## 1-Methylhydantoin

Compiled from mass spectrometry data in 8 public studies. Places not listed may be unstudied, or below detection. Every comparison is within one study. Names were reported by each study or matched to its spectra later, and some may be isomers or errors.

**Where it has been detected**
urine (Homo sapiens)	5 studies
blood serum (Homo sapiens)	1 study
feces (Homo sapiens)	1 study
blood serum (Mus musculus)	1 study